== Control-diet rat liver grafts 7 days after transplantation versus before (positive-ion LC-MS) ==

Livers from male Lewis rats fed a methionine- and choline-sufficient control diet were transplanted orthotopically into normally fed Lewis recipients. Graft tissue sampled 7 days after transplantation is compared with grafts sampled at the start of cold ischemia. The difference reflects ischemia-reperfusion injury, surgical stress and the regenerative response of the graft.

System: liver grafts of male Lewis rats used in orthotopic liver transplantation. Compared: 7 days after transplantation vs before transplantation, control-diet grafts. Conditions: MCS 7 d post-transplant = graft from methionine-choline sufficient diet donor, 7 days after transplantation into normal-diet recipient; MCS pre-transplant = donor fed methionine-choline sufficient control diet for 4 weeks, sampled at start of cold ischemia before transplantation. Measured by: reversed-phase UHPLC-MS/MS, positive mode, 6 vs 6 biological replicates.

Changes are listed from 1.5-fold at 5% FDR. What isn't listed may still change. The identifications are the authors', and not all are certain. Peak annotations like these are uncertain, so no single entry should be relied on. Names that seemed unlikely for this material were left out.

Of 137 compounds tested, 7 were higher and 9 lower in “MCS 7 d post-transplant” than in “MCS pre-transplant”.

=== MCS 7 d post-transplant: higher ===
Molecule	Fold	Replicates agreeing
CAR 6:0	7.3x	6/6
Hypotaurine	6.4x	6/6
N8-Acetylspermidine	4.6x	6/6
Kynurenine	2.7x	6/6
Spermine	2.2x	6/6
Asp-Phe	2.1x	6/6
Thiamine monophosphate	1.9x	6/6

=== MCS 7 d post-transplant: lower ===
Name	Fold	Replicates agreeing
MG 18:1	6x	6/6
LPE 22:5	4.2x	6/6
LPE 22:4	4x	6/6
gamma-Glu-Leu	2.5x	6/6
Saccharopine	2.3x	6/6
LPE 20:3	2.3x	6/6
Dihomo-gamma-linolenic acid	2.1x	6/6
LPE 18:2	1.9x	6/6
LPE 20:4	1.9x	6/6

The polyamines spermine and N8-acetylspermidine rise after transplantation, together with hypotaurine, hexanoylcarnitine and kynurenine, the first stable product of tryptophan breakdown along the kynurenine pathway. Lysophosphatidylethanolamines with polyunsaturated chains and monoacylglycerol 18:1 fall. The graft at one week also contains recipient blood and infiltrating immune cells.